**Metabolites in Changsha stinky tofu brine after 45 days of fermentation versus fresh brine**

The characteristic odour of Changsha stinky tofu comes from a fermented brine made from bamboo shoots, dried cabbage, shiitake, bean curd and fermented soybeans. Brine sampled after 45 days of fermentation is compared here with freshly prepared brine by untargeted positive-mode LC-MS. During fermentation, bacteria degrade proteins and amino acids, and the aromatic amino acids give rise to indoles and phenols.

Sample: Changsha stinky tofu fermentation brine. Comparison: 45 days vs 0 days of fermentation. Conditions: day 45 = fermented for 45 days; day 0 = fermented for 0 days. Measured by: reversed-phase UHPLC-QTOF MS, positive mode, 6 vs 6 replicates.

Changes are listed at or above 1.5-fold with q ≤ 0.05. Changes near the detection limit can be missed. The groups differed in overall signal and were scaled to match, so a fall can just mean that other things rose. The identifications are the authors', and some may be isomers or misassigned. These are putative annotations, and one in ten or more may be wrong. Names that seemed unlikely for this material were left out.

Of 82 compounds tested, 28 were higher and 25 lower in “day 45” than in “day 0”.

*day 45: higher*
• Indole-3-acetic acid | 990x, 6/6 agree, q=2e-13
• Indole-3-propionic acid | 480x, 6/6 agree, q=4e-13
• Trp-Ile | 46x, 6/6 agree, q=3e-13
• 2-Piperidone | 33x, 6/6 agree, q=3e-15
• Ile-Leu | 30x, 6/6 agree, q=7e-11
• Phe-Ile | 30x, 6/6 agree, q=3e-09
• Ile-Ala | 27x, 6/6 agree, q=3e-15
• Indole-3-carboxylic acid | 24x, 6/6 agree, q=6e-08
• Tyr-Leu | 14x, 6/6 agree, q=2e-11
• Thr-Leu | 12x, 6/6 agree, q=4e-14
• Indolelactic acid | 11x, 6/6 agree, q=1e-07
• Lys-Leu | 10x, 6/6 agree, q=3e-13
• Indole-3-carboxaldehyde | 10x, 6/6 agree, q=1e-06
• Trp-Val | 9x, 6/6 agree, q=6e-11
• Val-Phe | 8.6x, 6/6 agree, q=1e-06
• Ala-Ile | 8.4x, 6/6 agree, q=1e-10
• Phe-Ala | 7.3x, 6/6 agree, q=7e-11
• Phenylacetic acid | 7.1x, 6/6 agree, q=4e-11
• Ile-Val | 6.6x, 6/6 agree, q=1e-07
• Val-Val | 6.4x, 6/6 agree, q=2e-12
• gamma-Glu-Ile | 5.7x, 6/6 agree, q=2e-12
• N-Acetylputrescine | 5x, 6/6 agree, q=1e-08
• Leu-Met | 5x, 6/6 agree, q=1e-07
• Val-Tyr | 4.4x, 6/6 agree, q=5e-12
• Tyr-Phe | 4.1x, 6/6 agree, q=1e-07
• Ser-Ile | 3.9x, 6/6 agree, q=5e-11
• Ile-Thr | 2.4x, 6/6 agree, q=5e-09
• Tetramethylpyrazine | 1.9x, 6/6 agree, q=9e-07

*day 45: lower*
• Daidzin | 160x, 6/6 agree, q=3e-15
• Choline | 88x, 6/6 agree, q=4e-14
• Proline | 28x, 6/6 agree, q=1e-10
• Pyroglutamic acid | 25x, 6/6 agree, q=3e-15
• LPC 16:0 | 18x, 6/6 agree, q=2e-12
• LPE 18:2 | 16x, 6/6 agree, q=2e-12
• 3'-AMP | 13x, 6/6 agree, q=2e-14
• Adenosine | 13x, 6/6 agree, q=3e-12
• Tryptophan | 12x, 6/6 agree, q=6e-14
• 5-Hydroxymethylfurfural | 11x, 6/6 agree, q=4e-14
• LPE 16:0 | 10x, 6/6 agree, q=7e-09
• LPC 18:2 | 10x, 6/6 agree, q=3e-13
• LPC 18:1 | 7.3x, 6/6 agree, q=2e-09
• Phenethylamine | 6.4x, 6/6 agree, q=4e-10
• gamma-Glu-Leu | 6.3x, 6/6 agree, q=3e-13
• Isoleucine | 6.3x, 6/6 agree, q=6e-11
• Tyrosine | 6x, 6/6 agree, q=2e-12
• Glutamic acid | 5.6x, 6/6 agree, q=9e-08
• Phenylalanine | 4.6x, 6/6 agree, q=9e-14
• Arginine | 3.6x, 6/6 agree, q=3e-07
• Lysine | 3.4x, 6/6 agree, q=1e-11
• Soyasaponin I | 2.4x, 6/6 agree, q=3e-09
• Nicotinic acid | 2.4x, 6/6 agree, q=4e-09
• Tyramine | 2.3x, 6/6 agree, q=3e-07
• Genistein | 1.6x, 6/6 agree, q=9e-08

Dipeptides rich in hydrophobic residues, such as Trp-Ile, Ile-Leu and Phe-Ile, rise markedly, consistent with ongoing protein breakdown. Free tryptophan, tyrosine, phenylalanine, isoleucine and glutamic acid all fall. Indole-3-acetic acid and indole-3-propionic acid rise about 990-fold and 480-fold, among the strongest increases, and daidzin, choline and lysophospholipids are depleted.